# Tryptophan-pathway metabolites in mouse gut microbiota fermentation broth without added oligosaccharide

Gut microbiota from mice was grown in vitro in fermentation broth with no added oligosaccharide. This is the control condition for testing agar oligosaccharides. The broth was analysed with a targeted panel of tryptophan and its breakdown products along the kynurenine, serotonin and bacterial indole routes, each identified against authentic standards.

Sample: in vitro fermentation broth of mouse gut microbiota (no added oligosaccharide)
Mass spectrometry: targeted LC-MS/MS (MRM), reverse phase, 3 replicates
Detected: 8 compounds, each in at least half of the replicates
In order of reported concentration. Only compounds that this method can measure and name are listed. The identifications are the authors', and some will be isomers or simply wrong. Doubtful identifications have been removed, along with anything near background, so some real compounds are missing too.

1. Nicotinic acid
2. Tryptophan
3. Anthranilic acid
4. Indolelactic acid
5. Indole-3-propionic acid
6. Tryptamine
7. Indole-3-carboxaldehyde
8. Indoleacrylic acid

Nicotinic acid and tryptophan lead the list and are both usual ingredients of culture media, so their levels likely reflect the broth itself as much as microbial activity. Anthranilic acid and the bacterial indole products indolelactic acid and indole-3-propionic acid follow well behind. Tryptamine and indole-3-carboxaldehyde are present at much lower levels.